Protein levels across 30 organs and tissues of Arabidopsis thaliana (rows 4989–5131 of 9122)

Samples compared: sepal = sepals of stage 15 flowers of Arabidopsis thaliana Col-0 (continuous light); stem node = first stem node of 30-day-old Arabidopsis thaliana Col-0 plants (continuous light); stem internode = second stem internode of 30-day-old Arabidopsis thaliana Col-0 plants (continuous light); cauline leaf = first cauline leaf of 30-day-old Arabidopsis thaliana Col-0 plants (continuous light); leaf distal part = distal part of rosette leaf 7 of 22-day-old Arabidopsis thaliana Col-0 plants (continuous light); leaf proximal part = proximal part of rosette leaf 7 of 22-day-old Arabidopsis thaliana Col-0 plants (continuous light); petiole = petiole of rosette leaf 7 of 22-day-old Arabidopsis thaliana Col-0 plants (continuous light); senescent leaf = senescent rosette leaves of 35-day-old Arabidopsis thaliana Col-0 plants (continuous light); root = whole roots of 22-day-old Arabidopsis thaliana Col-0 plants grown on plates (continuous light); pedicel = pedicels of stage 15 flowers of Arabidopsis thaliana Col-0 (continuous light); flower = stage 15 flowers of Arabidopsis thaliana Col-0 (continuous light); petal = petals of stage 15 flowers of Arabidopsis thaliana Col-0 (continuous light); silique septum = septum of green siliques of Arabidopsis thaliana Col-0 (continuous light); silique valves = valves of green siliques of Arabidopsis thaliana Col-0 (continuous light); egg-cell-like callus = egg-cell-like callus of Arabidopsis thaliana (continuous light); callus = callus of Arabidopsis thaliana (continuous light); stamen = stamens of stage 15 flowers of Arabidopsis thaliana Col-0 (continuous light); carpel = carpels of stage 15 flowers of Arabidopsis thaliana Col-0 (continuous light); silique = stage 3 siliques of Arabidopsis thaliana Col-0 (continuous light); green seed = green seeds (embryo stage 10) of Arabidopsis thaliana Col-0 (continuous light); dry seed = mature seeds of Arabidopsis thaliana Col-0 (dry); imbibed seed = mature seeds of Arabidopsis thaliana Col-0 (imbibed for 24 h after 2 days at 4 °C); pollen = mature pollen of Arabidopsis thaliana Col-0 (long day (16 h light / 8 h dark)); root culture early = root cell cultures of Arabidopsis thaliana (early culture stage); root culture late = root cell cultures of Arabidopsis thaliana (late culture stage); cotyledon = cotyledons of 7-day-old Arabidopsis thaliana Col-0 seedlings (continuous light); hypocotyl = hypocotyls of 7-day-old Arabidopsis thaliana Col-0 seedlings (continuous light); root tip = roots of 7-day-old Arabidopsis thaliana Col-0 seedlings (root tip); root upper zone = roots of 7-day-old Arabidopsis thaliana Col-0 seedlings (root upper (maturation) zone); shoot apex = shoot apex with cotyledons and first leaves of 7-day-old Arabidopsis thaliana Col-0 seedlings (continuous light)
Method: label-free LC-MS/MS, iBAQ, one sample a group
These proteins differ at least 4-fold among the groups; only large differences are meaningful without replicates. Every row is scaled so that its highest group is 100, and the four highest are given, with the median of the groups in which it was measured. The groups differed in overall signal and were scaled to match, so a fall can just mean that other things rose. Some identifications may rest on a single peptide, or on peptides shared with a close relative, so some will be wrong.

RHL1 (DNA-binding protein RHL1) [O81242] | stamen (100), imbibed seed (8), root culture early (5), callus (3), median of 22 (<1)
At4g17940 (Uncharacterized protein AT4g17940) [AT4G17940] | pollen (100), stamen (7), cotyledon (7), leaf proximal part (6), median of 29 (2)
HIR3 (Hypersensitive-induced response protein 3) [Q9SRH6] | senescent leaf (100), leaf proximal part (90), cauline leaf (88), egg-cell-like callus (87), median of 30 (8)
RPN13 (26S proteasome regulatory subunit RPN13) [O48726] | dry seed (100), egg-cell-like callus (99), pollen (90), root culture early (60), median of 30 (35)
At4g35850 (Pentatricopeptide repeat-containing protein At4g35850, mitochondrial) [Q8VYR5] | egg-cell-like callus (100), root tip (68), root culture late (58), callus (50), median of 29 (29)
NUDT15 (Nudix hydrolase 15, mitochondrial) [Q8GYB1] | pollen (100), silique septum (37), senescent leaf (32), stamen (28), median of 30 (15)
At5g57700 (Sialidase domain-containing protein) [AT5G57700] | silique valves (100), stem node (76), sepal (67), callus (60), median of 30 (29)
CCR4-1 (Carbon catabolite repressor protein 4 homolog 1) [Q8W0Z9] | root culture early (100), egg-cell-like callus (58), callus (54), root culture late (52), median of 30 (31)
PLT5 (Polyol transporter 5) [Q8VZ80] | silique valves (100), sepal (66), senescent leaf (47), silique septum (47), median of 30 (12)
LIP5 (Protein HOMOLOG OF MAMMALIAN LYST-INTERACTING PROTEIN 5) [Q9SZ15] | dry seed (100), imbibed seed (74), green seed (61), root culture early (52), median of 30 (28)
MNS1 (Mannosyl-oligosaccharide 1,2-alpha-mannosidase MNS1) [Q9C512] | pollen (100), root culture late (37), stem node (37), stamen (32), median of 30 (23)
RP2 (Pyruvate, phosphate dikinase regulatory protein 2) [Q9MAC9] | pollen (100), dry seed (34), imbibed seed (30), stamen (19), median of 30 (5)
CCR4-2 (Carbon catabolite repressor protein 4 homolog 2) [Q9M2F8] | pollen (100), root culture early (40), root culture late (32), stamen (32), median of 30 (15)
At3g53560 (Uncharacterized protein) [AT3G53560] | dry seed (100), pedicel (67), imbibed seed (55), cotyledon (51), median of 30 (16)
TMN2 (Transmembrane 9 superfamily member 2) [Q940S0] | pollen (100), root (53), petiole (51), stamen (50), median of 30 (27)
MCD1 (Protein MULTIPLE CHLOROPLAST DIVISION SITE 1) [Q8GWA7] | green seed (100), cotyledon (28), shoot apex (25), leaf proximal part (22), median of 30 (6)
At5g20970 (HSP20-like chaperones superfamily protein) [AT5G20970] | silique septum (100), silique valves (53), stem node (48), stem internode (41), median of 29 (10)
At5g40640 (Transmembrane protein) [AT5G40640] | root (100), stem internode (30), green seed (15), silique septum (8), median of 30 (2)
PNSB4 (Photosynthetic NDH subunit of subcomplex B 4, chloroplastic) [Q8RXS1] | cotyledon (100), leaf distal part (66), leaf proximal part (60), cauline leaf (57), median of 23 (9)
FC1 (Ferrochelatase-1, chloroplastic/mitochondrial) [P42043] | egg-cell-like callus (100), pollen (75), callus (58), senescent leaf (53), median of 30 (10)
RRA3 (Arabinosyltransferase RRA3) [Q9LN62] | root tip (100), root (95), root upper zone (91), stem internode (63), median of 30 (40)
ELP1 (Elongator complex protein 1) [Q9FNA4] | root culture early (100), egg-cell-like callus (37), root culture late (29), root upper zone (23), median of 30 (12)
STKL1 (Transcription factor STKL1) [Q8LG05] | callus (100), imbibed seed (53), green seed (49), carpel (39), median of 30 (10)
VPS53 (Vacuolar protein sorting-associated protein 53 A) [Q0WQF4] | petal (100), stamen (96), pollen (91), carpel (69), median of 30 (29)
WLIN2A (LIM domain-containing protein WLIM2a) [O04193] | stem internode (100), stem node (59), pedicel (46), petal (38), median of 30 (16)
At3g29070 (Transmembrane emp24 domain-containing protein p24delta11) [Q9LJV9] | pollen (100), stamen (13), petal (3), flower (2), median of 15 (<1)
RE (Protein RETICULATA, chloroplastic) [B9DFK5] | leaf proximal part (100), cotyledon (98), leaf distal part (95), shoot apex (80), median of 30 (47)
At3g13227 (At3g13227) [AT3G13227] | pollen (100), stamen (5), dry seed (<1), sepal (<1), median of 9 (<1)
SD11 (G-type lectin S-receptor-like serine/threonine-protein kinase SD1-1) [O81833] | imbibed seed (100), senescent leaf (28), hypocotyl (10), cotyledon (8), median of 23 (<1)
NFD3 (Small ribosomal subunit protein uS11m) [Q8VZT8] | root tip (100), root upper zone (79), root culture early (75), root culture late (54), median of 30 (19)
AT5G23760 | pedicel (100), silique septum (87), stem node (57), petal (45), median of 27 (15)
STR4A (Rhodanese-like domain-containing protein 4A, chloroplastic) [Q56XR7] | cotyledon (100), shoot apex (76), leaf proximal part (64), leaf distal part (52), median of 29 (11)
PTAC14 (Protein PLASTID TRANSCRIPTIONALLY ACTIVE 14) [Q84JF5] | shoot apex (100), cotyledon (65), leaf distal part (65), leaf proximal part (42), median of 30 (6)
ABCB25 (ABC transporter B family member 25, mitochondrial) [Q9LVM1] | pollen (100), imbibed seed (75), callus (63), silique septum (60), median of 30 (40)
At1g76870 ((thale cress) hypothetical protein) [AT1G76870] | carpel (100), silique (75), root tip (65), leaf proximal part (58), median of 30 (12)
At1g11572 (Plant thionin family protein) [AT1G11572] | pollen (100), stamen (13), petal (3), flower (2), median of 5 (3)
NCER1 (Neutral ceramidase 1) [F4HQM3] | imbibed seed (100), dry seed (99), green seed (33), callus (20), median of 30 (4)
ALT3 (Acyl-acyl carrier protein thioesterase ATL3, chloroplastic) [Q8W583] | senescent leaf (100), leaf distal part (87), leaf proximal part (78), shoot apex (75), median of 30 (36)
KIN14P (Kinesin-like protein KIN-14P) [Q0WN69] | pollen (100), stamen (20), flower (2), petal (2), median of 25 (<1)
emb1129 [AT1G49400] | root culture early (100), root upper zone (84), root tip (76), callus (72), median of 29 (14)
SCPL50 (Serine carboxypeptidase-like 50) [Q9M9Q6] | silique valves (100), silique septum (87), senescent leaf (63), imbibed seed (52), median of 30 (25)
EIF4B1 (Eukaryotic translation initiation factor 4B1) [Q9LIN5] | pollen (100), dry seed (73), root culture early (55), root culture late (39), median of 30 (19)
AT3G54200 | silique valves (100), silique septum (54), egg-cell-like callus (47), dry seed (41), median of 30 (14)
At4g39670 (ACD11 homolog protein) [Q8L7U7] | pollen (100), stamen (17), senescent leaf (7), flower (4), median of 22 (<1)
FKBP65 (Peptidyl-prolyl cis-trans isomerase FKBP65) [Q9FJL3] | root culture early (100), imbibed seed (37), pollen (34), root culture late (31), median of 30 (20)
ChlADR2 (NADPH-dependent aldehyde reductase 2, chloroplastic) [Q9SQR2] | sepal (100), silique valves (86), imbibed seed (76), dry seed (74), median of 28 (6)
COG7 (Conserved oligomeric Golgi complex subunit 7) [Q9FGN0] | pollen (100), stem internode (41), stamen (37), root tip (36), median of 30 (22)
At5g10660 (Calmodulin-binding domain-containing protein) [AT5G10660] | pollen (100), stamen (4), root culture early (<1), root upper zone (<1), median of 8 (<1)
EGY1 (Probable zinc metalloprotease EGY1, chloroplastic) [Q949Y5] | cauline leaf (100), leaf distal part (87), leaf proximal part (77), cotyledon (68), median of 29 (10)
GUX1 (UDP-glucuronate:xylan alpha-glucuronosyltransferase 1) [Q9LSB1] | stem internode (100), stem node (61), silique valves (9), silique septum (5), median of 27 (<1)
TIC22L (Protein TIC 22-like, chloroplastic) [F4J469] | root culture late (100), root culture early (78), green seed (61), egg-cell-like callus (56), median of 30 (29)
ATRPAC42 [AT1G60850] | root culture early (100), root culture late (57), egg-cell-like callus (56), callus (43), median of 30 (10)
ENODL7 (Early nodulin-like protein 7) [Q9SQN9] | egg-cell-like callus (100), pollen (63), stamen (8), flower (3), median of 18 (<1)
AS1 (Transcription factor AS1) [O80931] | leaf distal part (100), leaf proximal part (46), petiole (39), cotyledon (16), median of 25 (2)
SECE1 (Preprotein translocase subunit SECE1) [O23342] | cotyledon (100), shoot apex (63), cauline leaf (51), leaf distal part (45), median of 28 (9)
At2g35450 (Uncharacterized protein At2g35450) [AT2G35450] | cauline leaf (100), silique valves (96), sepal (78), cotyledon (71), median of 30 (41)
At1g68220 (Aerobic coproporphyrinogen-III oxidase (DUF1218)) [AT1G68220] | dry seed (100), green seed (47), pedicel (25), imbibed seed (23), median of 30 (12)
RDR1 (RNA-dependent RNA polymerase 1) [Q9LQV2] | dry seed (100), imbibed seed (65), green seed (19), root culture late (2), median of 29 (<1)
PSD3 (Phosphatidylserine decarboxylase proenzyme 3) [A4GNA8] | stem node (100), stem internode (89), senescent leaf (88), silique valves (77), median of 30 (38)
At4g31360 (Uncharacterized protein AT4g31360) [AT4G31360] | carpel (100), silique (77), root culture late (54), flower (53), median of 30 (15)
STL2 (Probable glycosyltransferase STELLO2) [Q9SCN0] | senescent leaf (100), stem node (47), stem internode (35), petiole (20), median of 30 (11)
At3g53950 (Aldehyde oxidase GLOX) [AT3G53950] | silique septum (100), silique valves (67), stem node (27), senescent leaf (23), median of 30 (5)
At3g22290 (Endoplasmic reticulum vesicle transporter protein) [AT3G22290] | pollen (100), green seed (59), root upper zone (52), dry seed (49), median of 30 (26)
PME13 (Probable pectinesterase/pectinesterase inhibitor 13) [Q7Y201] | pollen (100), stamen (14), flower (3), petal (2), median of 19 (<1)
PUX5 (Plant UBX domain-containing protein 5) [Q7Y175] | dry seed (100), callus (98), imbibed seed (95), egg-cell-like callus (89), median of 30 (29)
NPF2.11 (Protein NRT1/ PTR FAMILY 2.11) [Q9LV10] | sepal (100), petal (68), silique septum (52), stem node (47), median of 28 (13)
At1g26460 (Pentatricopeptide repeat-containing protein At1g26460, mitochondrial) [Q9FZD1] | egg-cell-like callus (100), root tip (70), callus (58), root culture late (54), median of 30 (29)
SUN1 (SUN domain-containing protein 1) [Q9FF75] | pollen (100), cauline leaf (97), petiole (66), imbibed seed (66), median of 30 (41)
At3g23760 ((thale cress) hypothetical protein) [AT3G23760] | imbibed seed (100), dry seed (36), green seed (35), silique valves (23), median of 27 (8)
At5g59250 (D-xylose-proton symporter-like 3, chloroplastic) [Q0WWW9] | cauline leaf (100), silique valves (98), cotyledon (94), leaf proximal part (85), median of 30 (14)
CSN6B (COP9 signalosome complex subunit 6b) [Q8W1P0] | root culture early (100), callus (68), root culture late (41), carpel (40), median of 30 (20)
At4g24330 (At4g24330) [AT4G24330] | root tip (100), pollen (88), flower (84), sepal (77), median of 30 (45)
I-2 (Protein phosphatase inhibitor 2) [Q9LTK0] | pollen (100), root culture late (79), root culture early (65), root tip (60), median of 30 (38)
RABA2A (Ras-related protein RABA2a) [O04486] | root culture late (100), root culture early (67), petiole (59), cauline leaf (59), median of 30 (36)
At1g48090 (Calcium-dependent lipid-binding family protein) [AT1G48090] | pollen (100), stamen (36), imbibed seed (26), silique septum (24), median of 30 (13)
PLR1 (Pyridoxal reductase, chloroplastic) [Q56Y42] | cauline leaf (100), cotyledon (89), leaf proximal part (82), leaf distal part (41), median of 27 (6)
JOX1 (Jasmonate-induced oxygenase 1) [Q9SRM3] | green seed (100), senescent leaf (19), stem node (14), dry seed (13), median of 30 (3)
At5g61220 ((thale cress) hypothetical protein) [AT5G61220] | pollen (100), callus (63), silique septum (61), dry seed (59), median of 30 (20)
At3g45770 (Enoyl-[acyl-carrier-protein] reductase, mitochondrial) [Q8LCU7] | senescent leaf (100), leaf proximal part (72), callus (71), silique septum (67), median of 30 (32)
MO1 (Monooxygenase 1) [O81815] | shoot apex (100), hypocotyl (30), cotyledon (18), callus (17), median of 30 (2)
RPS16B (Small ribosomal subunit protein uS9y) [Q9M8X9] | pollen (100), root culture early (58), callus (52), root tip (40), median of 30 (8)
ARAC10 (Rac-like GTP-binding protein ARAC10) [O82481] | root culture early (100), pollen (98), stem internode (95), hypocotyl (95), median of 30 (9)
TOPP1 (Serine/threonine-protein phosphatase PP1 isozyme 1) [P30366] | root culture early (100), root culture late (93), egg-cell-like callus (75), callus (71), median of 30 (36)
SCPL12 (Serine carboxypeptidase-like 12) [O81009] | pollen (100), root (22), root upper zone (13), stem node (6), median of 22 (<1)
At1g31730 (AP-4 complex subunit epsilon) [Q8L7A9] | pollen (100), imbibed seed (99), green seed (75), dry seed (67), median of 30 (54)
MKK2 (Mitogen-activated protein kinase kinase 2) [Q9S7U9] | callus (100), cauline leaf (94), leaf distal part (92), pedicel (80), median of 30 (47)
At5g09300 (2-oxoisovalerate dehydrogenase subunit alpha 2, mitochondrial) [Q84JL2] | green seed (100), imbibed seed (77), dry seed (49), silique (24), median of 29 (7)
HIPP07 (Heavy metal-associated isoprenylated plant protein 7) [Q9C5D3] | stem node (100), imbibed seed (91), dry seed (84), stem internode (74), median of 29 (20)
GGT3 (Glutathione hydrolase 3) [Q9M0G0] | senescent leaf (100), silique septum (87), silique valves (82), stem internode (72), median of 30 (27)
PH1 (Pleckstrin homology domain-containing protein 1) [Q9ST43] | silique valves (100), cauline leaf (96), senescent leaf (93), stamen (77), median of 30 (42)
RLPH2 (Tyrosine-protein phosphatase RLPH2) [Q9SR62] | pollen (100), cotyledon (52), stamen (39), leaf distal part (38), median of 30 (21)
At4g20840 (Berberine bridge enzyme-like 21) [Q9SVG3] | silique septum (100), silique valves (88), senescent leaf (63), cauline leaf (48), median of 29 (14)
PSP (Phosphoserine phosphatase, chloroplastic) [O82796] | leaf proximal part (100), leaf distal part (90), pedicel (90), stem internode (85), median of 30 (45)
DRP3B (Dynamin-related protein 3B) [Q8LFT2] | pollen (100), callus (82), stem internode (75), egg-cell-like callus (73), median of 30 (50)
At1g56415 (Thionin-like protein) [AT1G56415] | silique (100), carpel (21), silique septum (11), green seed (11), median of 7 (11)
GLIP6 (GDSL esterase/lipase 6) [Q9C996] | green seed (100), dry seed (41), imbibed seed (34), pollen (9), median of 30 (1)
PEX7 (Peroxisome biogenesis protein 7) [Q9XF57] | leaf proximal part (100), imbibed seed (85), cotyledon (69), leaf distal part (67), median of 30 (39)
WLIM2B (LIM domain-containing protein WLIM2b) [Q9M047] | stem internode (100), stem node (92), petal (56), senescent leaf (54), median of 29 (29)
PMEI9 (Pectinesterase inhibitor 9) [Q9SI72] | callus (100), root upper zone (46), hypocotyl (14), root (14), median of 19 (<1)
TSO2 (Ribonucleoside-diphosphate reductase small chain C) [Q9LSD0] | root culture early (100), root culture late (16), egg-cell-like callus (15), shoot apex (12), median of 27 (2)
rps12-A (Small ribosomal subunit protein uS12cz/uS12cy) [P62126] | cotyledon (100), shoot apex (52), cauline leaf (48), stem node (41), median of 21 (8)
AT1G34827 | dry seed (100), imbibed seed (31), green seed (6)
PRP3 (Proline-rich protein 3) [Q9LZJ7] | root (100), root tip (69), root upper zone (51), hypocotyl (26), median of 25 (<1)
At3g15980 (Coatomer subunit beta'-3) [Q8L828] | pollen (100), stamen (51), green seed (49), stem internode (46), median of 30 (26)
At1g23460 (endo-polygalacturonase) [AT1G23460] | stem internode (100), stem node (83), silique septum (56), pedicel (25), median of 30 (6)
At1g73620 (Pathogenesis-related thaumatin superfamily protein) [AT1G73620] | callus (100), carpel (96), root tip (81), silique (73), median of 30 (11)
CSI1 (Protein CELLULOSE SYNTHASE INTERACTIVE 1) [F4IIM1] | stem internode (100), stem node (92), petiole (73), leaf distal part (72), median of 30 (27)
At4g22285 (Ubiquitin C-terminal hydrolases superfamily protein) [AT4G22285] | egg-cell-like callus (100), root culture late (60), root culture early (58), carpel (42), median of 30 (19)
WIT1 (WPP domain-interacting tail-anchored protein 1) [Q8L7E5] | dry seed (100), pollen (57), imbibed seed (35), green seed (20), median of 30 (10)
CDC25 (Dual specificity phosphatase Cdc25) [Q8GY31] | leaf proximal part (100), cotyledon (71), petiole (71), cauline leaf (63), median of 30 (23)
NUP93A (Nuclear pore complex protein NUP93A) [O22224] | egg-cell-like callus (100), root culture late (90), root culture early (84), callus (58), median of 30 (29)
RNS3 (Ribonuclease 3) [P42815] | pollen (100), green seed (98), silique septum (85), silique valves (68), median of 30 (10)
ORRM6 (Organelle RRM domain-containing protein 6, chloroplastic) [Q9FX45] | pedicel (100), cotyledon (64), cauline leaf (55), stem node (44), median of 27 (2)
At3g13845 ((thale cress) hypothetical protein) [AT3G13845] | silique septum (100), root culture early (85), dry seed (85), pedicel (76), median of 29 (24)
MYOB6 (Probable myosin-binding protein 6) [F4HVS6] | pollen (100), stamen (12), callus (4), root tip (3), median of 23 (<1)
TOPP3 (Serine/threonine-protein phosphatase PP1 isozyme 3) [P48483] | root culture late (100), root culture early (84), callus (38), egg-cell-like callus (32), median of 30 (15)
PXN (Peroxisomal nicotinamide adenine dinucleotide carrier) [O04200] | pollen (100), silique septum (78), sepal (59), stamen (58), median of 30 (20)
At1g62150 (Mitochondrial transcription termination factor family protein) [AT1G62150] | leaf distal part (100), cauline leaf (46), root culture early (27), petiole (21), median of 30 (4)
NAS1 (Nicotianamine synthase 1) [Q9FF79] | root tip (100), hypocotyl (64), root upper zone (28), root (17), median of 15 (3)
At1g23580 (DUF220 domain-containing protein) [AT1G23580] | pollen (100), stamen (33), petal (14), flower (6), median of 10 (2)
At2g16940 (At2g16940) [AT2G16940] | callus (100), egg-cell-like callus (94), imbibed seed (83), root culture late (81), median of 30 (57)
At3g60415 (Phosphoglycerate mutase family protein) [AT3G60415] | senescent leaf (100), callus (30), leaf proximal part (26), root (18), median of 26 (3)
ILA (Protein ILITYHIA) [F4I893] | pollen (100), egg-cell-like callus (82), leaf proximal part (69), root tip (65), median of 30 (42)
At1g64880 (S5 DRBM domain-containing protein) [AT1G64880] | root culture early (100), root tip (77), root upper zone (69), egg-cell-like callus (61), median of 30 (23)
CRRSP24 (Putative cysteine-rich repeat secretory protein 24) [Q9LRL4] | pollen (100), stamen (25), flower (4), petal (2), median of 9 (1)
TH1 (Thiamine biosynthetic bifunctional enzyme TH1, chloroplastic) [Q5M731] | cauline leaf (100), silique valves (82), leaf proximal part (75), cotyledon (70), median of 30 (38)
UGT92A1 (UDP-glycosyltransferase 92A1) [Q9LXV0] | egg-cell-like callus (100), senescent leaf (98), leaf proximal part (72), stamen (71), median of 30 (29)
COG4 (Conserved oligomeric Golgi complex subunit 4) [Q8L838] | pollen (100), stamen (35), root tip (34), stem internode (30), median of 30 (20)
THA1 (Low-specificity L-threonine aldolase 1) [Q8RXU4] | green seed (100), pollen (88), senescent leaf (76), callus (46), median of 29 (5)
At4g12600 (Ribosomal protein L7Ae/L30e/S12e/Gadd45 family protein) [AT4G12600] | root culture early (100), root culture late (69), egg-cell-like callus (55), callus (43), median of 30 (9)
M17 (Late embryogenesis abundant protein M17) [Q9S7S3] | dry seed (100), imbibed seed (66), sepal (<1)
At5g20660 (Zn-dependent exopeptidases superfamily protein) [AT5G20660] | pollen (100), dry seed (95), imbibed seed (90), green seed (83), median of 30 (40)
UGLYAH ((S)-ureidoglycine aminohydrolase) [Q8GXV5] | cotyledon (100), senescent leaf (89), imbibed seed (88), silique valves (79), median of 30 (54)
AT5G66860 | root culture early (100), callus (68), root upper zone (65), root (59), median of 30 (23)
GASA12 (Gibberellin-regulated protein 12) [Q6GKX7] | silique (100), green seed (8), silique septum (5), callus (<1), median of 7 (<1)
At5g39590 ((thale cress) hypothetical protein) [AT5G39590] | hypocotyl (100), petiole (75), root upper zone (64), root (63), median of 30 (27)
RFS2 (Probable galactinol--sucrose galactosyltransferase 2) [Q94A08] | root culture early (100), root tip (77), root (66), root upper zone (50), median of 30 (12)
CDKA-1 (Cyclin-dependent kinase A-1) [P24100] | petiole (100), leaf distal part (98), leaf proximal part (92), cotyledon (69), median of 30 (41)
At2g18050 ((thale cress) hypothetical protein) [AT2G18050] | imbibed seed (100), dry seed (67), callus (46), root upper zone (24), median of 16 (1)
At4g31810 (Small ribosomal subunit protein mS47) [Q8RXN4] | root culture early (100), root tip (88), callus (73), egg-cell-like callus (59), median of 30 (24)
RLP7 (Receptor-like protein 7) [Q9C699] | imbibed seed (100), silique (<1), senescent leaf (<1)
LCMT1 (Leucine carboxyl methyltransferase 1 homolog) [Q8VY08] | pollen (100), egg-cell-like callus (36), root (33), callus (31), median of 30 (18)
AHL13 (AT-hook motif nuclear-localized protein 13) [Q940I0] | root culture early (100), egg-cell-like callus (99), callus (77), carpel (62), median of 30 (27)